**Small molecules in serum of vehicle-treated male C57BL/6 mice, negative-ion LC-MS**

Serum was taken from male C57BL/6 mice that had been gavaged every other day for four weeks with the vehicle used for ochratoxin A (dilute sodium bicarbonate and water). They are the untreated controls in a study of gut microbiota and cognition. Metabolites were surveyed by untargeted reverse-phase liquid chromatography–mass spectrometry in negative ion mode.

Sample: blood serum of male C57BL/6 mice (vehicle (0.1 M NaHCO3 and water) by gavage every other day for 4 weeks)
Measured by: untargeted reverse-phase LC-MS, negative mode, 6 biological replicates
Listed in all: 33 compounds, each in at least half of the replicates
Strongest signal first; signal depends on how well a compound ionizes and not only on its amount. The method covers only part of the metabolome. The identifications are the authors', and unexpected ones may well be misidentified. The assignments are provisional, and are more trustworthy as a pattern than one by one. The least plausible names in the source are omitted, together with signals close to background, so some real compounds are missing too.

Hyodeoxycholic acid
Cholic acid
Arachidonic acid
Linoleic acid
Xanthine
Docosahexaenoic acid
LPC 16:0
Glutamic acid
LPE 18:1
Leucine
Phenylalanine
Tryptophan
Dodecanedioic acid
Uridine
Hypoxanthine
Azelaic acid
Sebacic acid
9,10-DiHOME
Deoxyuridine
Citrulline
N-Acetylglutamic acid
Thymine
Gly-Leu
Succinic acid
Glu-Val
gamma-Glu-Phe
Serine
Ala-Leu
Riboflavin
4-Pyridoxic acid
Hexadecanedioic acid
Galactose
2-Hydroxyisocaproic acid

Bile acids (hyodeoxycholic and cholic acid) and polyunsaturated fatty acids (arachidonic, linoleic and docosahexaenoic acid) lead the list, followed by purines, amino acids and lysophospholipids. Several dihydroxy bile acids share one mass, so the hyodeoxycholic acid assignment may also include isomers such as deoxycholic or ursodeoxycholic acid.